Title: Untargeted metabolite survey of serum from saline-treated C57BL/6 mice

Blood was drawn by cardiac puncture from young C57BL/6 mice given saline as controls in a polystyrene microplastic exposure study, and serum was prepared by clotting and centrifugation. Metabolites were extracted with cold methanol–water and profiled by reverse-phase liquid chromatography coupled to Orbitrap mass spectrometry in positive and negative ion modes.

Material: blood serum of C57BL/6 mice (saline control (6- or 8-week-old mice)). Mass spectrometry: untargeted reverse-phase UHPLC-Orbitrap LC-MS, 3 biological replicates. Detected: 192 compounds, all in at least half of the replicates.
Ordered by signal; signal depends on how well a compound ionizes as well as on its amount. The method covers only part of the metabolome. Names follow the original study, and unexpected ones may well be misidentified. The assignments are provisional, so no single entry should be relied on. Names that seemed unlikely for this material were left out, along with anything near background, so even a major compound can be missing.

* LPC 18:0
* LPC 18:2
* PC 36:4
* LPC 22:6
* LPC 18:1
* LPC 20:4
* PC 16:0_18:1
* LPE 20:4
* LPE 22:6
* LPE 18:2
* CAR 2:0
* Leucine
* PC 18:0_20:4
* PC 18:0_18:2
* LPC 17:0
* Citric acid
* PI 16:0_18:2
* LPC 20:0
* PC 16:0_22:6
* LPE 18:0
* LPC 20:5
* LPC 20:3
* LPC 16:1
* LPC 18:3
* LPE 16:0
* LPC 20:1
* 12-HETE
* PI 36:3
* Uric acid
* LPE 18:1
* Indoxyl sulfate
* Valine
* Tyrosine
* PC 18:0_22:6
* LPC P-18:0
* Malic acid
* Isoleucine
* PE P-16:0/22:6
* CAR 4:0
* 3-(3-Hydroxyphenyl)propionic acid sulfate
* PC 32:0
* Pantothenic acid
* Creatine
* Methionine
* Sphinganine
* 4-Ethylphenyl sulfate
* Sphingosine
* 3-Hydroxybutyric acid
* LPC 15:0
* CAR 16:0
* Phenol sulfate
* PC 32:2
* Succinic acid
* p-Cresol sulfate
* CAR 18:1
* Carnitine
* 2-Methylbutyrylcarnitine
* CAR 18:2
* LPC P-16:0
* PE 16:0_22:6
* gamma-Glu-Phe
* Glucose
* Ketoleucine
* S1P
* Hippuric acid
* Pyroglutamic acid
* Pyruvic acid
* CAR 3:0
* PE P-18:0/20:4
* PE P-16:0/20:4
* PE 36:2
* PC 16:1_18:2
* LPC O-18:0
* PE 36:4
* Cholesterol
* Glutathione disulfide
* Kynurenine
* Thymidine
* 3-Methyl-2-oxovaleric acid
* Gluconic acid
* LPC O-16:0
* Glycerophosphocholine
* LPC 22:4
* LPC 20:2
* PE 38:4
* Indolelactic acid
* N-Acetyltryptophan
* CAR 16:1
* Corticosterone
* CAR 14:0
* PE P-18:0/22:6
* 4-Hydroxyphenyllactic acid
* CAR 14:1
* CAR 6:0
* Bilirubin
* Daidzein 7-O-glucuronide
* PC O-16:0/20:4
* PC 14:0_22:6
* PE 34:2
* 12,13-DiHOME
* Taurine
* Serotonin
* Azelaic acid
* Lysine
* Ala-Gly
* Sphinganine 1-phosphate
* gamma-Glu-Leu
* 2-Hydroxyglutaric acid
* Uridine
* Equol 4'-O-glucuronide
* Genistein 7-sulfate
* LPE 16:1
* CAR 4:0;3OH
* LPC O-18:1
* 2-Oxoglutaric acid
* Kynurenic acid
* N1-Methyl-2-pyridone-5-carboxamide
* Glutamine
* Phenylalanine
* LPI 20:4
* N1-Methyl-4-pyridone-3-carboxamide
* Palmitamide
* 5'-Methylthioadenosine
* 2-Hydroxy-3-methylpentanoic acid
* N-Acetylleucine
* Allantoin
* Sebacic acid
* Riboflavin
* N-Acetylphenylalanine
* Dodecanedioic acid
* PE 36:3
* Glutathione
* CAR 12:0
* Pipecolic acid
* PE 34:1
* Spermidine
* 1-Methylhistamine
* Trimethylamine N-oxide
* 2-Hydroxyisocaproic acid
* N-Glycolylneuraminic acid
* N-Acetyltyrosine
* Histidine
* 3-Hydroxydodecanoic acid
* N2-Acetyllysine
* Hexadecanedioic acid
* N-Acetylneuraminic acid
* Citrulline
* Deoxyuridine
* CAR 8:0
* Genistein
* PC 14:0_16:0
* CAR 10:0
* Cysteine-glutathione disulfide
* PE P-18:0/18:2
* Isovalerylglycine
* Cytidine
* Adenosine
* Phenyllactic acid
* N1-Acetylspermidine
* 3-Methylcrotonylglycine
* Pro-Thr
* 1-Methylguanosine
* Suberic acid
* Ornithine
* 3-Methylglutarylcarnitine
* Hexanoylglycine
* 7-Methylguanosine
* 1-Methyladenosine
* Glutaric acid
* Indole-3-propionic acid
* 5-Hydroxyindoleacetic acid
* Cer 34:1;O2
* Isobutyrylglycine
* Phenylpyruvic acid
* Glycine
* Anserine
* Acetoacetic acid
* Phenylacetylglutamine
* 3-Ureidopropionic acid
* Xanthurenic acid
* Phe-Pro
* Deoxyguanosine
* Indole-3-carboxaldehyde
* N-Acetylalanine
* Deoxycholic acid
* Carnosine
* Leu-Pro
* Equol
* Anthranilic acid
* 4-Hydroxyphenylacetic acid
* 3-Hydroxybenzoic acid
* N-Acetylvaline

Lysophosphatidylcholines dominate the list, led by LPC 18:0 and LPC 18:2, alongside intact phosphatidylcholines, acetylcarnitine, branched-chain amino acids and citric acid. Microbially derived conjugates such as indoxyl sulfate, p-cresol sulfate and phenol sulfate are also prominent. Soy isoflavone metabolites such as daidzein glucuronide and equol are also detected; they probably derive from soy in the chow.